# Small molecules in serum-starved mouse RAW264.7 macrophage cells measured by GC-MS

RAW264.7 is a mouse macrophage-like cell line widely used to study phagocytosis and innate immune signalling. These untreated cells were the reference group in a study testing whether added L-alanine boosts macrophage uptake of bacteria. Before extraction they were moved to alanine-free, low-serum medium. Polar and fatty-acid metabolites were extracted, derivatized by methoximation and silylation, and identified by gas chromatography–mass spectrometry against a spectral library.

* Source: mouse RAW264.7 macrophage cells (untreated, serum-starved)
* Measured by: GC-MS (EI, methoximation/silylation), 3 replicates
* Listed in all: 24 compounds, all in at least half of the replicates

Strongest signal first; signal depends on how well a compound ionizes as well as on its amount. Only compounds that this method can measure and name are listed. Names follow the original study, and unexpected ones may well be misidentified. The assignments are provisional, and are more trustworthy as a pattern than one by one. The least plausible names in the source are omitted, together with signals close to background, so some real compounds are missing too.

1. Stearic acid
2. Lactic acid
3. Glycine
4. Aspartic acid
5. Proline
6. myo-Inositol
7. Threonine
8. Serine
9. Myristic acid
10. Phosphate
11. Malic acid
12. Lysine
13. Oleic acid
14. Urea
15. Glutamic acid
16. Tyrosine
17. Cysteine
18. Uracil
19. Ornithine
20. Fumaric acid
21. Succinic acid
22. Linoleic acid
23. Tryptophan
24. Citric acid

Stearic and lactic acid lead the list, followed by small amino acids such as glycine, aspartate and proline. Stearic acid is also a common background contaminant in GC-MS, so its top rank should be read with some caution. Tricarboxylic acid cycle intermediates (malate, fumarate, succinate, citrate) rank below the most abundant amino acids.